N-Acetylneuraminic acid (entries 1 to 151 of 303)

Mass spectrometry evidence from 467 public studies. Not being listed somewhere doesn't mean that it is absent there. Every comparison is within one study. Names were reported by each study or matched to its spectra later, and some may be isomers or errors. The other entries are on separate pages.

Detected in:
  feces (Mus musculus) — 42 studies
  feces (Homo sapiens) — 35 studies
  blood plasma (Homo sapiens) — 30 studies
  liver (Mus musculus) — 30 studies
  blood serum (Homo sapiens) — 21 studies
  blood serum (Mus musculus) — 21 studies
  urine (Homo sapiens) — 13 studies
  cecal contents (Mus musculus) — 13 studies
  colon contents (Mus musculus) — 10 studies
  brain (Mus musculus) — 7 studies
  saliva (Homo sapiens) — 6 studies
  blood plasma (Mus musculus) — 6 studies
  hippocampus (Mus musculus) — 6 studies
  heart (Mus musculus) — 6 studies
  milk (Bos taurus) — 5 studies
  intestinal contents (Mus musculus) — 5 studies
  blood serum (Sus scrofa) — 5 studies
  cecal contents (Gallus gallus) — 4 studies
  colon (Mus musculus) — 4 studies
  cecal contents (Rattus norvegicus) — 4 studies
  blood serum (Rattus norvegicus) — 4 studies
  feces (Rattus norvegicus) — 4 studies
  liver (Rattus norvegicus) — 4 studies
  blood plasma (Bos taurus) — 3 studies
  breast milk (Homo sapiens) — 3 studies
  gastrocnemius muscle (Mus musculus) — 3 studies
  longissimus dorsi muscle (Ovis aries) — 3 studies
  feces (Bos taurus) — 2 studies
  blood serum (Bos taurus) — 2 studies
  intestinal contents (Cyprinus carpio) — 2 studies
  larva (Danio rerio) — 2 studies
  liver (Eleutheronema tetradactylum) — 2 studies
  HEK293 cells (Homo sapiens) — 2 studies
  nasal lavage fluid (Homo sapiens) — 2 studies
  seminal plasma (Homo sapiens) — 2 studies
  AGS cells (Homo sapiens) — 2 studies
  intestinal contents (Larimichthys crocea) — 2 studies
  bone marrow-derived dendritic cells (Mus musculus) — 2 studies
  lung (Mus musculus) — 2 studies
  testis (Mus musculus) — 2 studies
  tumor-associated macrophages (Mus musculus) — 2 studies
  cerebral cortex (Mus musculus) — 2 studies
  quadriceps muscle (Mus musculus) — 2 studies
  embryonic fibroblasts (Mus musculus) — 2 studies
  bone marrow-derived macrophages (Mus musculus) — 2 studies
  liver (Oncorhynchus mykiss) — 2 studies
  esophagus (Rattus norvegicus) — 2 studies
  blood plasma (Rattus norvegicus) — 2 studies
  immature Sertoli cells (Sus scrofa) — 2 studies
  biceps femoris muscle (Sus scrofa) — 2 studies
  colon contents (Sus scrofa) — 2 studies
  milk (Sus scrofa) — 2 studies
  whey (Acetobacter fabarum with Lactococcus lactis with Bos taurus) — 1 study
  whey (Acetobacter ghanensis with Lactococcus lactis with Bos taurus) — 1 study
  venom (Agkistrodon piscivorus) — 1 study
  skin (Ahaetulla prasina) — 1 study
  skin (Anas platyrhynchos) — 1 study
  liver (Aquarana catesbeiana) — 1 study
  liver (Bos grunniens) — 1 study
  milk (Bos grunniens) — 1 study
  jejunum (Bos grunniens) — 1 study
  jejunum (Bos grunniens with Escherichia coli) — 1 study
  jejunum (Bos grunniens with Escherichia coli with Pediococcus pentosaceus) — 1 study
  liver (Bos taurus) — 1 study
  MDBK cells (Bos taurus) — 1 study
  rectal contents (Bos taurus) — 1 study
  colostrum (Bos taurus) — 1 study
  kefir (Bos taurus) — 1 study
  milk (Bubalus bubalis) — 1 study
  milk (Camelus bactrianus) — 1 study
  ovary (Canis lupus familiaris) — 1 study
  rumen fluid (Capra hircus) — 1 study
  rectal contents (Capra hircus) — 1 study
  milk (Capra hircus) — 1 study
  feces (Capra hircus) — 1 study
  blood serum (Capra hircus) — 1 study
  ovary (Capra hircus) — 1 study
  uterus (Capra hircus) — 1 study
  venom (Cerastes cerastes) — 1 study
  feces (Cervus elaphus) — 1 study
  antler tip mesenchyme (Cervus nippon) — 1 study
  CHO cells (Cricetulus griseus) — 1 study
  venom (Crotalus durissus) — 1 study
  hindgut (Cyprinus carpio) — 1 study
  hindgut (Cyprinus carpio with Aeromonas hydrophila) — 1 study
  venom (Daboia siamensis) — 1 study
  intestine (Danio rerio) — 1 study
  venom (Dendroaspis polylepis) — 1 study
  brain (Eleutheronema tetradactylum) — 1 study
  intestine (Eleutheronema tetradactylum) — 1 study
  epidermis (Epinephelus fuscoguttatus x Epinephelus lanceolatus) — 1 study
  milk (Equus asinus) — 1 study
  blood serum (Felis catus) — 1 study
  feces (Felis catus) — 1 study
  ileal contents (Gallus gallus) — 1 study
  seminal plasma (Gallus gallus) — 1 study
  jejunal contents (Gallus gallus) — 1 study
  feces (Gallus gallus) — 1 study
  liver (Gallus gallus) — 1 study
  liver (Homo sapiens) — 1 study
  HONE-1 cells (Homo sapiens) — 1 study
  HL-60 cells (Homo sapiens) — 1 study
  HCCLM3 cells (Homo sapiens) — 1 study
  myometrium (Homo sapiens) — 1 study
  HAP1 cells (Homo sapiens) — 1 study
  colorectal tumor (Homo sapiens) — 1 study
  carotid atherosclerotic plaque (Homo sapiens) — 1 study
  NCI-H28 cells (Homo sapiens) — 1 study
  bronchoalveolar lavage fluid (Homo sapiens with Mycoplasma pneumoniae) — 1 study
  vaginal secretion (Homo sapiens) — 1 study
  vagina (Homo sapiens) — 1 study
  HCT116 cells (Homo sapiens) — 1 study
  Huh7 cells (Homo sapiens) — 1 study
  H1792 cells (Homo sapiens) — 1 study
  bronchoalveolar lavage fluid (Homo sapiens) — 1 study
  colostrum (Homo sapiens) — 1 study
  HK-2 cells (Homo sapiens) — 1 study
  U2OS cells (Homo sapiens) — 1 study
  engineered heart tissue (Homo sapiens) — 1 study
  A549 cells (Homo sapiens) — 1 study
  dried blood spot (Homo sapiens) — 1 study
  diabetic foot ulcer (Homo sapiens with Staphylococcus aureus) — 1 study
  colon (Homo sapiens) — 1 study
  THLE-2 cells (Homo sapiens) — 1 study
  cerebrospinal fluid (Homo sapiens) — 1 study
  monocytes (Homo sapiens) — 1 study
  CD14+ monocytes (Homo sapiens) — 1 study
  thrombus (Homo sapiens) — 1 study
  tear fluid (Homo sapiens) — 1 study
  platelets (Homo sapiens) — 1 study
  pluripotent stem cells (Homo sapiens) — 1 study
  definitive endoderm (Homo sapiens) — 1 study
  kidney (Homo sapiens) — 1 study
  biliary organoids (Homo sapiens) — 1 study
  podocytes (Homo sapiens) — 1 study
  AGS cells (Homo sapiens with Helicobacter pylori) — 1 study
  corneal epithelial cells (Homo sapiens) — 1 study
  corneal epithelial cells (Homo sapiens with Panax notoginseng) — 1 study
  bronchial epithelial lining fluid (Homo sapiens) — 1 study
  sputum (Homo sapiens) — 1 study
  Ramos cells (Homo sapiens) — 1 study
  B cells (Homo sapiens) — 1 study
  B cells (Homo sapiens with Human gammaherpesvirus 4) — 1 study
  PC-3M cells (Homo sapiens) — 1 study
  skin (Homo sapiens) — 1 study
  HEK293T cells (Homo sapiens) — 1 study
  patient-derived xenograft tumor (Homo sapiens with Mus musculus) — 1 study
  meconium (Homo sapiens) — 1 study
  leukocytes (Homo sapiens) — 1 study
  U-87 MG cells (Homo sapiens) — 1 study
  U-373MG cells (Homo sapiens) — 1 study